Title: Plasma metabolites of children with severe non-malaria febrile illness in Burkina Faso (GC-MS)

Plasma was collected at hospital admission from children with severe fever in a malaria-endemic rural district of Burkina Faso. These patients tested negative for malaria and had no confirmed bacterial bloodstream infection. The cause of their fever was often not established and may include missed bacterial infections, viruses or other pathogens. Small polar metabolites were measured by gas chromatography–mass spectrometry after chemical derivatisation, which suits sugars, organic acids, amino acids and free fatty acids.

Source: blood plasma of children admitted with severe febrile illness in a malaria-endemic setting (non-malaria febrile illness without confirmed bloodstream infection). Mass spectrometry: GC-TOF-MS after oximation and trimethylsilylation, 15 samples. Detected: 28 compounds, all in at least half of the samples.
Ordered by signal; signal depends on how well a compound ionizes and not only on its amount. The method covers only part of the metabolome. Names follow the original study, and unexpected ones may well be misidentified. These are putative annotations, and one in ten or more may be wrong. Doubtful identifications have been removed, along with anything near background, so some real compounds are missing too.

rank	molecule
1	Phosphate
2	Threonine
3	Glucose
4	Palmitic acid
5	Leucine
6	Stearic acid
7	Glycerol
8	Urea
9	Cholesterol
10	Citric acid
11	Oleic acid
12	Linoleic acid
13	Pyroglutamic acid
14	myo-Inositol
15	2-Hydroxybutyric acid
16	Phenylalanine
17	Tyrosine
18	Glutamine
19	Cysteine
20	Glucuronic acid
21	Serine
22	Lysine
23	Tryptophan
24	Hydroxyproline
25	2-Hydroxy-3-methylbutyric acid
26	Quinine
27	Pseudouridine
28	4-Hydroxyphenyllactic acid

The top of the list is typical of plasma: glucose, urea, the free fatty acids palmitic and stearic acid, cholesterol, glycerol and amino acids such as threonine and leucine. Quinine, an antimalarial drug, is detected at low intensity, probably from antimalarial treatment given before or at admission despite the negative malaria result.